**Lipid species in mature leaves of greenhouse-grown tomato cultivar M82**

Mature leaves were taken from greenhouse-grown plants of the cultivated tomato M82, the parent line of a widely used set of introgression lines that carry segments of the wild relative Solanum pennellii. Lipids were extracted with methanol and methyl-tert-butyl ether and measured by reversed-phase liquid chromatography with high-resolution mass spectrometry in positive ion mode. Species are named by class and by the total number of carbons and double bonds in their fatty acyl chains.

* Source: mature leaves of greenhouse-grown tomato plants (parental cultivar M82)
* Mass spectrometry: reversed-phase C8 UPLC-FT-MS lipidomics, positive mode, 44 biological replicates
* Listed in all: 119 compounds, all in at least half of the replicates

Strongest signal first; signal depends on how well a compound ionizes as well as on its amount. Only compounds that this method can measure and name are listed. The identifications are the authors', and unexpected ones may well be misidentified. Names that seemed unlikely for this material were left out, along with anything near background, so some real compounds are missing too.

| rank | metabolite | seen in |
| --- | --- | --- |
| 1 | MGDG 34:6 | 44/44 |
| 2 | MGDG 36:6 | 44/44 |
| 3 | PC 34:2 | 44/44 |
| 4 | DGDG 36:6 | 44/44 |
| 5 | PC 36:4 | 44/44 |
| 6 | PC 34:3 | 44/44 |
| 7 | PC 36:5 | 44/44 |
| 8 | PC 36:6 | 44/44 |
| 9 | TG 52:4 | 44/44 |
| 10 | TG 52:5 | 44/44 |
| 11 | DGDG 34:3 | 44/44 |
| 12 | PC 36:3 | 44/44 |
| 13 | TG 50:2 | 44/44 |
| 14 | PC 34:1 | 44/44 |
| 15 | PC 36:2 | 44/44 |
| 16 | DGDG 34:6 | 44/44 |
| 17 | MGDG 34:5 | 44/44 |
| 18 | TG 52:3 | 44/44 |
| 19 | PE 34:2 | 44/44 |
| 20 | TG 50:3 | 44/44 |
| 21 | MGDG 34:3 | 44/44 |
| 22 | PE 36:4 | 44/44 |
| 23 | MGDG 36:5 | 44/44 |
| 24 | TG 54:5 | 44/44 |
| 25 | MGDG 34:2 | 44/44 |
| 26 | TG 54:4 | 44/44 |
| 27 | TG 52:2 | 44/44 |
| 28 | TG 52:6 | 44/44 |
| 29 | PE 36:5 | 44/44 |
| 30 | TG 54:6 | 44/44 |
| 31 | MGDG 34:4 | 44/44 |
| 32 | PE 34:3 | 44/44 |
| 33 | TG 54:7 | 44/44 |
| 34 | MGDG 32:3 | 44/44 |
| 35 | DGDG 34:2 | 44/44 |
| 36 | TG 54:3 | 44/44 |
| 37 | DGDG 32:0 | 44/44 |
| 38 | DGDG 36:5 | 44/44 |
| 39 | MGDG 36:4 | 44/44 |
| 40 | DGDG 36:3 | 44/44 |
| 41 | DGDG 36:4 | 44/44 |
| 42 | TG 54:2 | 44/44 |
| 43 | TG 56:4 | 44/44 |
| 44 | TG 50:1 | 44/44 |
| 45 | DGDG 32:3 | 44/44 |
| 46 | PE 36:6 | 44/44 |
| 47 | TG 54:8 | 44/44 |
| 48 | MGDG 34:1 | 44/44 |
| 49 | TG 56:5 | 44/44 |
| 50 | PC 32:1 | 44/44 |
| 51 | TG 50:5 | 44/44 |
| 52 | MGDG 32:6 | 44/44 |
| 53 | PC 38:2 | 44/44 |
| 54 | DGDG 34:4 | 44/44 |
| 55 | MGDG 36:3 | 44/44 |
| 56 | DGDG 34:5 | 44/44 |
| 57 | DGDG 38:6 | 44/44 |
| 58 | PE 36:2 | 44/44 |
| 59 | PC 38:4 | 44/44 |
| 60 | PC 34:4 | 44/44 |
| 61 | TG 56:3 | 44/44 |
| 62 | PC 38:3 | 44/44 |
| 63 | TG 52:7 | 44/44 |
| 64 | MGDG 32:4 | 44/44 |
| 65 | PC 38:5 | 44/44 |
| 66 | TG 50:6 | 44/44 |
| 67 | PC 32:2 | 44/44 |
| 68 | PC 36:1 | 44/44 |
| 69 | MGDG 32:5 | 44/44 |
| 70 | PC 32:0 | 44/44 |
| 71 | TG 56:2 | 44/44 |
| 72 | DGDG 34:0 | 44/44 |
| 73 | PE 36:3 | 44/44 |
| 74 | TG 52:1 | 44/44 |
| 75 | TG 60:5 | 44/44 |
| 76 | TG 60:4 | 44/44 |
| 77 | DGDG 36:2 | 44/44 |
| 78 | TG 58:2 | 44/44 |
| 79 | TG 58:3 | 44/44 |
| 80 | TG 58:5 | 44/44 |
| 81 | TG 58:4 | 44/44 |
| 82 | MGDG 32:0 | 44/44 |
| 83 | TG 50:4 | 44/44 |
| 84 | PE 38:2 | 44/44 |
| 85 | TG 54:9 | 44/44 |
| 86 | TG 56:6 | 44/44 |
| 87 | MGDG 32:2 | 44/44 |
| 88 | PE 38:4 | 44/44 |
| 89 | PE 38:3 | 44/44 |
| 90 | TG 48:0 | 44/44 |
| 91 | TG 56:7 | 44/44 |
| 92 | TG 54:1 | 44/44 |
| 93 | TG 60:3 | 44/44 |
| 94 | DGDG 34:1 | 44/44 |
| 95 | TG 48:1 | 44/44 |
| 96 | TG 60:6 | 44/44 |
| 97 | TG 52:9 | 44/44 |
| 98 | PC 38:6 | 44/44 |
| 99 | MGDG 36:2 | 44/44 |
| 100 | DGDG 32:1 | 44/44 |
| 101 | PE 34:1 | 44/44 |
| 102 | MGDG 32:1 | 44/44 |
| 103 | DGDG 32:2 | 44/44 |
| 104 | TG 50:0 | 44/44 |
| 105 | TG 48:3 | 44/44 |
| 106 | TG 54:0 | 44/44 |
| 107 | TG 58:6 | 44/44 |
| 108 | TG 56:8 | 44/44 |
| 109 | MGDG 36:1 | 44/44 |
| 110 | MGDG 34:0 | 44/44 |
| 111 | DGDG 38:5 | 44/44 |
| 112 | TG 48:2 | 44/44 |
| 113 | PE 34:4 | 44/44 |
| 114 | TG 58:7 | 44/44 |
| 115 | DGDG 38:4 | 44/44 |
| 116 | TG 56:9 | 44/44 |
| 117 | TG 50:8 | 44/44 |
| 118 | TG 50:7 | 43/44 |
| 119 | TG 60:7 | 43/44 |

Highly unsaturated galactolipids lead the list, with MGDG 34:6 and MGDG 36:6 first and DGDG 36:6 fourth, after PC 34:2. These are the main membrane lipids of chloroplast thylakoids and carry mostly linolenic acid, which fits photosynthetic leaf tissue. Phosphatidylcholines with 34 and 36 carbons and several triacylglycerols follow.